# Serum metabolites in LPS-challenged mice with or without high-dose Artemisia argyi extract pretreatment, negative-mode LC-MS

Artemisia argyi (Chinese mugwort) is a medicinal herb used against inflammation. Mice drank a high dose of its aqueous extract or plain water for 28 days and then received intratracheal lipopolysaccharide (LPS) to induce acute lung injury. Serum was collected 8 hours later. Annotations are putative, from untargeted database matching.

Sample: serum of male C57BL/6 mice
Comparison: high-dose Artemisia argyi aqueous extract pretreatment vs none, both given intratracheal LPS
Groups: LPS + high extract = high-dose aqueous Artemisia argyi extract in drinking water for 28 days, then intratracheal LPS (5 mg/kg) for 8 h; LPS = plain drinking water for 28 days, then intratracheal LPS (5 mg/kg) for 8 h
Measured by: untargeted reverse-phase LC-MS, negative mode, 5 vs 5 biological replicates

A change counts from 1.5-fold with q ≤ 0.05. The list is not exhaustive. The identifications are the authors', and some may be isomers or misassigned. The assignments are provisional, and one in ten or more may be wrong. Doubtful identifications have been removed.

Of 134 compounds compared, 3 were higher and 5 lower in “LPS + high extract” than in “LPS”.

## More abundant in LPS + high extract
metabolite,factor,q
LPA 18:0,4.6x,0.05
Dodecanedioic acid,2.2x,0.05
Glutamic acid,1.7x,0.05

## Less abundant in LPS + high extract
metabolite,factor,q
2-Oxoadipic acid,4.1x,0.05
Thymidine,2.2x,0.05
Glycolic acid,1.8x,0.05
gamma-Glu-Gln,1.6x,0.05
Pseudouridine,1.5x,0.05

Eight annotated metabolites pass the test, and most of these changes are modest. LPA 18:0 and dodecanedioic acid are higher with the extract, while 2-oxoadipic acid and thymidine are lower.